Positive-mode metabolites in xylem sap of poplar (Populus × canescens) supplied with low nitrate versus low ammonium

Hybrid poplar (Populus tremula × P. alba, clone INRA 717-1B4) was grown in the greenhouse with ammonium chloride or potassium nitrate as the nitrogen source. It was then given 0.4 mM of that nitrogen form for three weeks. Xylem sap collected by root pressure from the cut stump was profiled by untargeted reverse-phase LC-MS in positive mode. Pipecolic acid, made from lysine, is the precursor of N-hydroxypipecolic acid, which signals systemic acquired resistance.

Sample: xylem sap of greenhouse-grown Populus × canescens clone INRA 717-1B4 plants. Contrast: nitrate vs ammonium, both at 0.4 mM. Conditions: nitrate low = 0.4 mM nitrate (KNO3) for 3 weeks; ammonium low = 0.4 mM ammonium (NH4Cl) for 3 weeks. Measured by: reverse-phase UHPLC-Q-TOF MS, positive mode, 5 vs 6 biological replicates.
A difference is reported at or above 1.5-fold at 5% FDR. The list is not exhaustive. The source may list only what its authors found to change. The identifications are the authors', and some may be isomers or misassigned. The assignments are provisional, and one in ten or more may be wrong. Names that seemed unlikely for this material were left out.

Of 7 compounds compared, none was higher and 1 lower in “nitrate low” than in “ammonium low”.

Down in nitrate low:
Pipecolic acid: 2.3×, 5/5 agree, q=0.002.

Pipecolic acid is lower in sap from nitrate-fed plants at this low nitrogen supply.